# Polar metabolites in control CRISPR clones of human H295R adrenocortical carcinoma cells (negative ion mode)

NCI-H295R is a steroid-producing human adrenocortical carcinoma cell line. These cells come from a subclone with doxycycline-inducible expression of the transcription factor SF-1. They were transduced with Cas9 and a non-targeting guide RNA, so they serve as controls for clones lacking the actin-bundling protein fascin (FSCN1). Vehicle-treated cell pellets were extracted with acidified methanol–water, and polar metabolites were profiled by reverse-phase LC-MS in negative ion mode.

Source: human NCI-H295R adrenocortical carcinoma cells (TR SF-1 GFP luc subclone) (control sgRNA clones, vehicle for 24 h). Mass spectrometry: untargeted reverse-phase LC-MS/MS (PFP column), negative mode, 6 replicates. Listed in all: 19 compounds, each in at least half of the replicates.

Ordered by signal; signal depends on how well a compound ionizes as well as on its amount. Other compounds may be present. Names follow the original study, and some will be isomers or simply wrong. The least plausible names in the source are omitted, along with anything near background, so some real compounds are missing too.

  Glutathione
  Citric acid
  ADP
  AMP
  Glutathione disulfide
  UMP
  UDP-N-acetylglucosamine
  Pantothenic acid
  UDP
  UDP-glucuronic acid
  GMP
  Uridine
  Adenosine
  Guanosine
  Tryptophan
  dTMP
  Folic acid
  Cytidine
  Thymidine

Reduced glutathione leads the list, and its oxidized disulfide is also prominent. Citrate and the adenine nucleotides ADP and AMP follow, with nucleotide sugars such as UDP-N-acetylglucosamine and UDP-glucuronic acid. Ionization efficiency differs between compounds, so intensities rank signal strength rather than exact amounts. The replicates are repeat measurements of two control clones, not independent cultures.